Metabolites of Ixodes scapularis ISE6 tick cells 1 h after infection with Rickettsia buchneri [1-241 of 482]

ISE6 embryonic cells from the tick Ixodes scapularis were exposed to Rickettsia buchneri for 1 h and then pelleted for metabolite profiling. R. buchneri is an obligate intracellular bacterium that lives as an endosymbiont in the ovaries of this tick species. The bacteria were grown in ISE6 cells and released by needle passage before being added to fresh cells.

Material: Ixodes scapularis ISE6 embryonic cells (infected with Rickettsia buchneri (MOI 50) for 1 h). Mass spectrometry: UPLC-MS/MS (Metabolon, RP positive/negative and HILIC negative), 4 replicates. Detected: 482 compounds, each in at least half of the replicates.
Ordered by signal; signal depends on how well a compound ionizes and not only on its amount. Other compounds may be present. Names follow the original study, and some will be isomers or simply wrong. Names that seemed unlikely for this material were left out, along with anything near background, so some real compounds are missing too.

Proline
Glutamic acid
Glutamine
Betaine
Arginine
Phenylalanine
4-Guanidinobutanoic acid
Threonine
Methionine
Valine
Alanine
Isoleucine
Asparagine
Leucine
Choline
Carnitine
Serine
Glutathione
Glycerophosphoethanolamine
Oleic acid or Vaccenic acid
PC 18:0_18:1
PC 18:1_18:1
Malic acid
Creatine
Lysine
Phosphocholine
AMP
Glycerophosphocholine
Nicotinic acid
CAR 2:0
PC 16:0_18:1
Deoxycarnitine
PE 18:1_18:1
Aspartic acid
Phosphate
Glycine
CAR 3:0
SM 38:0;O2 (tentative)
Stearic acid
SM 36:0;O2 (tentative)
SM 38:2;O2 (tentative)
Cer 18:0;O2/18:0 (tentative)
Pyroglutamine (tentative)
PE 18:0_18:1
myo-Inositol
2-Oxoglutaric acid
PE P-18:0/18:2 (tentative)
Succinic acid
Palmitic acid
SM 18:1;O2/22:1 or SM 18:2;O2/22:0 or SM 16:1;O2/24:1 (tentative)
SM 18:0;O2/16:0 (tentative)
Cytidine
Cer 18:0;O2/16:0
Cer 18:1;O2/18:0 (tentative)
Glucose
Cer 38:1;O2 (tentative)
PS 18:0_18:1
Tyrosine
Tryptophan
SM 34:1;O2
PC 18:1_18:2 (tentative)
SM 38:1;O2 (tentative)
Cysteine
Histidine
Cer 18:1;O2/16:0
Hydroxyproline
SPB 20:1;O2 (tentative)
PE P-18:0/18:1
3-Hydroxy-3-methylglutaric acid
SM 18:1;O2/18:1 or SM 18:2;O2/18:0
SM 18:0;O2/22:0 (tentative)
PI 18:0_18:1 (tentative)
SM 18:1;O2/22:0 (tentative)
Phosphoserine
N-Acetylglucosamine or N-Acetylgalactosamine
PE 16:0_18:2
PC 16:0_16:1 (tentative)
PE 16:0_18:1
Creatinine
PS 18:1_18:1
Fumaric acid
Pantothenic acid
Uridine
Guanidoacetic acid
Methionine sulfoxide
Cholesterol
Imidazoleacetic acid
PE 18:1_18:2 (tentative)
Spermidine
SM 18:1;O2/18:0
N6,N6,N6-Trimethyllysine
Cer 18:2;O2/18:0 (tentative)
Cytosine
Linoleic acid
5-Aminopentanoic acid
3-Methylhistidine
3-Methyl-2-oxovaleric acid
Argininosuccinic acid
3-Amino-2-piperidone
Glutathione disulfide
Adenine
PI 18:1_18:1
Lactic acid
PE P-18:0/20:4 (tentative)
Sphinganine
gamma-Glu-Cys
UDP-glucuronic acid
Palmitoleic acid
Pyroglutamic acid
EPA
LPE 18:1
gamma-Glu-Thr
beta-Alanine
gamma-Glu-Val
PC 18:0_18:0
LPC 18:1
PE 18:0_20:4
Pipecolic acid
Ketoleucine
LPE P-18:1 (tentative)
5'-Methylthioadenosine
Fructoselysine
PE 18:1_20:4 (tentative)
1-Methylhistidine
Agmatine
Pyridoxal
Pro-Hyp
CAR 5:0
LPE 18:0
Phosphoethanolamine
gamma-Glu-Ala
LPC 18:0
PC 18:0_20:4
PC 16:0_18:3 (tentative)
PC P-16:0/18:1 (tentative)
Adenosine
CAR 18:0
SM 18:2;O2/16:0 or SM 18:1;O2/16:1 (tentative)
Ergothioneine
Hypotaurine
LPC 16:0
CAR 18:1
3-Methyl-2-oxobutanoic acid
PC 16:0_20:4
LPE P-18:0 (tentative)
SM 18:1;O2/24:1 or SM 18:2;O2/24:0 (tentative)
Erythronic acid (tentative)
SPB 16:0;O2 (tentative)
3-Aminoisobutyric acid
Myristic acid
FA 18:3
CAR 4:0
Arachidic acid
PE 16:0_20:4 (tentative)
Cys-Gly
Pyruvic acid
SM 33:1;O2 (tentative)
Sulfate (tentative)
CAR 4:0;OH
Galactose 1-phosphate
PI 16:0_18:1 (tentative)
S-(1,2-Dicarboxyethyl)glutathione
gamma-Glu-Met
Sucrose
Sphingosine
N-Acetylserine
Guanosine
Cystathionine
S-Adenosylmethionine
Threonic acid
SM 18:1;O2/14:0 or SM 16:1;O2/16:0 (tentative)
FA 17:1
N-Monomethylarginine
1-Methyladenosine
Kynurenine
dAMP
SM 35:1;O2
PC 18:1_22:6 (tentative)
CDP-choline
Pentadecanoic acid
Cer 40:2;O2 (tentative)
Citrulline
Pyridoxamine
LPE 16:0
PE P-16:0/18:1 (tentative)
N-Acetylglucosaminylasparagine
gamma-Glu-Gly
3-Dehydrosphinganine
Heptadecanoic acid
PC P-16:0/18:2 (tentative)
PE 18:2_18:2 (tentative)
LacCer 18:1;O2/16:0
Deoxycytidine
epsilon-(gamma-Glutamyl)lysine
Pyridoxamine 5'-phosphate
1-Pyrroline-5-carboxylic acid
Dihydroxyacetone phosphate
gamma-Glu-Ser
FA 20:3
DOPA
Dimethylglycine
Ornithine
PC 14:0_16:0
gamma-Glu-Glu
LPI 18:0
Adenylosuccinic acid
N6,N6-Dimethyladenosine
7-Methylguanine
Acetylcholine
PC 14:0_20:4 (tentative)
SM 41:2;O2 (tentative)
MG 18:1
SM 18:0;O2/14:0 (tentative)
CMP
Glyceric acid
PE P-16:0/18:2 (tentative)
Nicotinamide
Docosahexaenoic acid
N-Acetylneuraminic acid
Mannose
N6-Carboxymethyllysine
4-Aminobenzoic acid
Sphingadienine
LPS 18:0 (tentative)
PE P-16:0/20:4 (tentative)
Stearidonic acid
2-Hydroxyglutaric acid
SM 39:1;O2 (tentative)
Biotin
Xanthine
N-Acetylisoputreanine
Inositol 1-phosphate
PE 16:0_16:0 (tentative)
Homoserine
Pro-Gly
2,3-Dihydroxybutyric acid
HexCer 18:1;O2/16:0
Citric acid
Glycerol 3-phosphate
SM 42:3;O2 (tentative)
Glucose 6-phosphate

Proline is the most abundant compound, followed by glutamate, glutamine and betaine, and amino acids and membrane lipids make up most of the upper ranks. Because the bacteria were harvested from ISE6 cultures, some tick-cell material may have been carried over with the inoculum.